Primary metabolites in winter thalli of the lichen Ramalina farinacea from Czechia

Ramalina farinacea is a fruticose lichen, a symbiosis between an ascomycete fungus and green algal partners (Trebouxia). Whole thalli were collected in the field in Czechia during winter, freeze-dried, extracted in hot methanol, and derivatized by methoximation and silylation for GC-MS. This approach captures mainly small polar primary metabolites such as sugars, polyols, organic acids, amino acids and free fatty acids.

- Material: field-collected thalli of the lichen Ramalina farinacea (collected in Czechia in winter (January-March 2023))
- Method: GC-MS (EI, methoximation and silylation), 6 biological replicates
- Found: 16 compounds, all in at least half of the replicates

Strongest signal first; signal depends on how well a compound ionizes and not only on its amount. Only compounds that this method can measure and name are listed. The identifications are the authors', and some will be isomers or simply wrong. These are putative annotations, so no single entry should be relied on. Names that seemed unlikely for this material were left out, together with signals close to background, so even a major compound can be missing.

- Sucrose
- Mannitol
- Oleic acid
- Linoleic acid
- Myristic acid
- Pyroglutamic acid
- Fructose
- Palmitic acid
- Glucose
- Stearic acid
- Phosphate
- MG 16:0
- Mannose
- Alanine
- Lactic acid
- Glutamic acid

Sucrose and the polyol mannitol lead the list. Mannitol is a characteristic carbohydrate of the fungal partner in lichens and serves in storage and in tolerance of drying. Free fatty acids (oleic, linoleic, myristic, palmitic and stearic) and the monoacylglycerol MG 16:0 are also prominent.